Escherichia coli BW25113 metabolites during growth on fumarate compared with glucose

Escherichia coli K-12 strain BW25113 was grown in M9 minimal medium with fumarate or glucose as the sole carbon source and sampled in exponential phase. Fumarate is a TCA-cycle intermediate, so on this substrate cells make sugars by gluconeogenesis from oxaloacetate and phosphoenolpyruvate. Metabolites were quantified by targeted LC-MS/MS against a 13C-labelled E. coli extract.

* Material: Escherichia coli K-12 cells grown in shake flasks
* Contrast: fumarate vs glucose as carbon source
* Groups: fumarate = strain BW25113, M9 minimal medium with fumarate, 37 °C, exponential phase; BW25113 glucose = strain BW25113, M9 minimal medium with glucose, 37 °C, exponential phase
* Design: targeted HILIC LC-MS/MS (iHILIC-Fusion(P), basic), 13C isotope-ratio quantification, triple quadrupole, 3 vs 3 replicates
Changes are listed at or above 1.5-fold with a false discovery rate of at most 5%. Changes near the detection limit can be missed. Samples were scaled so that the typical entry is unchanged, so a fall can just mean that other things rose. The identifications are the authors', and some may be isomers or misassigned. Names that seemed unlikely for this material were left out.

Of 74 compounds tested, 14 were higher and 8 lower in “fumarate” than in “BW25113 glucose”.

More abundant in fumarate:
Succinic acid: 33×, q=4e-08; Pantothenic acid: 23×, q=6e-07; Malic acid: 9.7×, q=3e-06; Histidinol: 5.9×, q=0.0001; Aspartic acid: 3.6×, q=1e-05; N-Succinylglutamic acid: 3.2×, q=3e-05; 2-Oxoglutaric acid: 2.6×, q=0.001; Ketoleucine: 2.4×, q=0.0002; N-Succinyl-2-amino-6-ketopimelic acid: 2.3×, q=0.0008; Lysine: 2×, q=0.0004; N-Acetylglutamic acid: 1.8×, q=0.0007; Ala-Ala: 1.7×, q=0.01; Riboflavin: 1.6×, q=0.009; Leucine or Isoleucine: 1.5×, q=0.005.

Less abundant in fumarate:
Pentose phosphate: 3.2×, q=6e-05; Isopentenyl pyrophosphate or Dimethylallyl pyrophosphate: 2.7×, q=0.0006; Adenine: 2.5×, q=0.03; 7,8-Dihydropteroic acid: 1.9×, q=0.0002; SAICAR: 1.8×, q=0.0009; 5-Aminoimidazole ribonucleotide: 1.7×, q=0.001; Hypoxanthine: 1.6×, q=0.001; Guanine: 1.6×, q=0.01.

The TCA-cycle intermediates succinate, malate and 2-oxoglutarate rise strongly on fumarate. Aspartate, which is made from oxaloacetate, also rises. Purine-related compounds fall, among them adenine, hypoxanthine, guanine, SAICAR and 5-aminoimidazole ribonucleotide.